Root metabolite changes in the Arabidopsis thaliana mto1 methionine over-accumulation mutant versus Col-0

The mto1 mutant of Arabidopsis thaliana carries a mutation in cystathionine gamma-synthase (CGS1), the first committed enzyme of methionine synthesis. The mutation disrupts the normal feedback in which S-adenosylmethionine down-regulates CGS1 mRNA, so the plants over-accumulate methionine. Roots of 18-day-old mutant and Col-0 wild-type plants grown on sucrose-containing medium under the same conditions were profiled by GC-TOF mass spectrometry after derivatization.

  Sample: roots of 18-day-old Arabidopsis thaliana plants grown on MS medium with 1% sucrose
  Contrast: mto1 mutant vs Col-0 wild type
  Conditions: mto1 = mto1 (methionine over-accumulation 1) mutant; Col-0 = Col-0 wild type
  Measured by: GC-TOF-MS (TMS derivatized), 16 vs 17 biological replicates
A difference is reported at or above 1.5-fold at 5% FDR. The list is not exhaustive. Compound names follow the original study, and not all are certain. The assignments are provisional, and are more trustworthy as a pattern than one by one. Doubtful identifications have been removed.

Of 73 compounds tested, 1 was higher and 1 lower in “mto1” than in “Col-0”.

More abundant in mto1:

| molecule | fold change | consistent replicates | q |
| --- | --- | --- | --- |
| Methionine | 6-fold | 16/16 | 5e-24 |

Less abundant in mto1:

| molecule | fold change | consistent replicates | q |
| --- | --- | --- | --- |
| Pipecolic acid | 2.3-fold | 14/14 | 0.0005 |

Methionine rises strongly in mutant roots, which matches the loss of feedback control on methionine synthesis. Pipecolic acid, a lysine-derived compound, is lower in the mutant.